Title: Brown adipose tissue lipids in cold-exposed, calorie-restricted mice on a high-MUFA versus a low-fat diet

Mice were kept at 4 °C with 70% calorie restriction, conditions that push brown fat to burn its stored triglycerides for heat. Under these conditions they were fed either a low-fat diet or a diet rich in monounsaturated fatty acids (MUFA), and their interscapular brown fat was profiled by untargeted LC-MS/MS lipidomics. The high-MUFA diet is the test group and the low-fat diet the reference.

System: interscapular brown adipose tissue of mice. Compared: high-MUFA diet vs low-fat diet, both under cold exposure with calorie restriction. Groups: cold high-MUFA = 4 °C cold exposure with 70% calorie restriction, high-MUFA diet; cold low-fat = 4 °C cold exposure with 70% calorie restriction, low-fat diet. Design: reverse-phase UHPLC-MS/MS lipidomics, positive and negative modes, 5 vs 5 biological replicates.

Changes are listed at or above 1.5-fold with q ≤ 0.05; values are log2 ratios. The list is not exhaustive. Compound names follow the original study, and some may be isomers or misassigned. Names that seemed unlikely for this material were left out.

Of 252 compounds tested, 28 were higher and 6 lower in “cold high-MUFA” than in “cold low-fat”.

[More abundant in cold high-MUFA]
TG 17:0_18:1_18:1: +2.1, 5/5 agree; TG 18:1_18:1_20:1: +2.0, 5/5 agree; TG 18:2_18:2_18:3: +1.8, 5/5 agree; TG 16:0_18:3_18:3: +1.8, 5/5 agree; TG 14:0_16:0_18:2: +1.8, 5/5 agree; TG 18:1_18:2_18:2: +1.8, 5/5 agree; TG 16:0_16:0_18:0: +1.8, 5/5 agree; TG 18:1_18:2_18:3: +1.7, 5/5 agree; TG 16:0_17:0_18:1: +1.6, 5/5 agree; TG 16:1_18:1_18:3: +1.5, 5/5 agree; TG 18:1_18:1_18:2: +1.5, 5/5 agree.
TG 12:0_18:2_18:2: +1.5, 5/5 agree; TG 14:0_18:2_18:3: +1.4, 5/5 agree; TG 12:0_18:1_18:2: +1.4, 5/5 agree; TG 16:0_16:1_18:3: +1.4, 5/5 agree; TG 16:1_18:2_18:3: +1.4, 5/5 agree; TG 18:0_18:1_18:3: +1.3, 5/5 agree; TG 15:0_16:0_18:1: +1.3, 5/5 agree; TG 12:0_16:1_18:2: +1.3, 5/5 agree; TG 16:0_18:1_18:3: +1.3, 5/5 agree; TG 16:0_18:2_18:3: +1.2, 5/5 agree; TG 16:0_16:1_18:1: +1.2, 5/5 agree.
TG 16:0_16:1_18:2: +1.1, 5/5 agree; PS 16:0_18:1: +1.1, 5/5 agree; TG 12:0_14:0_18:1: +1.1, 5/5 agree; TG 16:0_16:0_18:3: +1.0, 5/5 agree; TG 16:0_18:1_18:1: +1.0, 5/5 agree; CL 18:1_18:1_18:1_18:2: +0.6, 5/5 agree.

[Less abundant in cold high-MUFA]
PC O-36:2: -1.3, 5/5 agree; PC O-38:4: -1.1, 5/5 agree; PC 16:1_20:4: -0.9, 5/5 agree; PE 40:4: -0.8, 5/5 agree; CL 18:2_18:2_18:2_18:3: -0.7, 5/5 agree; PC O-34:2: -0.7, 5/5 agree.

The higher species are almost all triglycerides, spanning saturated, oleate-, linoleate- and linolenate-containing species, not just oleate-rich ones. Ether-linked PC and several diacyl phospholipids are lower. A broad triglyceride rise like this can reflect larger lipid stores in the tissue, and adherent white fat may contribute.